## Polar metabolites in roots of hydroponically grown peanut (Arachis hypogaea cv. Luhua 14) seedlings

Peanut seedlings of cultivar Luhua 14 were grown hydroponically in standard Hoagland's nutrient solution without added salt. Whole roots were snap-frozen, extracted in water–methanol–chloroform, derivatized by methoximation and silylation, and profiled by gas chromatography–mass spectrometry. These untreated roots served as the control in a salt-stress and recovery experiment.

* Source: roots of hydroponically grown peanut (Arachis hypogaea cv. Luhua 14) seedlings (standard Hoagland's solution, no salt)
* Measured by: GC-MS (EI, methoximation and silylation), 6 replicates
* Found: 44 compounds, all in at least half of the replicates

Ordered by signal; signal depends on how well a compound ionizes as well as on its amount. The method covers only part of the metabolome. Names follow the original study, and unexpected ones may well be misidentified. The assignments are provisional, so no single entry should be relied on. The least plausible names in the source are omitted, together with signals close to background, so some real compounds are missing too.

rank	molecule	found_in
1	Phosphate	6/6
2	Sucrose	6/6
3	Ethanolamine	6/6
4	Lysine	6/6
5	Ribose	6/6
6	GABA	6/6
7	Valine	6/6
8	Glutamic acid	6/6
9	Pyroglutamic acid	6/6
10	Proline	6/6
11	Isoleucine	6/6
12	Phenylalanine	6/6
13	Malic acid	6/6
14	Leucine	6/6
15	Allantoic acid	6/6
16	Succinic acid	6/6
17	Urea	5/6
18	Aspartic acid	6/6
19	Glycine	6/6
20	Threonine	6/6
21	Ornithine	4/6
22	Phosphoethanolamine	6/6
23	Trehalose	6/6
24	Glycerol 1-phosphate	4/6
25	Caffeic acid	6/6
26	Stearic acid	6/6
27	Citric acid	6/6
28	Lactic acid	6/6
29	Palmitic acid	6/6
30	Adenine	4/6
31	Quinic acid	5/6
32	Asparagine	5/6
33	Serine	6/6
34	Tryptophan	6/6
35	Isocitric acid	4/6
36	Glyceric acid	5/6
37	Cinnamic acid	3/6
38	Methionine	4/6
39	2-Oxoglutaric acid	5/6
40	Benzoic acid	4/6
41	Pyruvic acid	3/6
42	4-Hydroxycinnamic acid	3/6
43	Glucose 6-phosphate	3/6
44	MG 16:0	3/6

Inorganic phosphate, sucrose and ethanolamine give the strongest signals, followed by a broad set of free amino acids led by lysine, GABA, valine, glutamate and proline.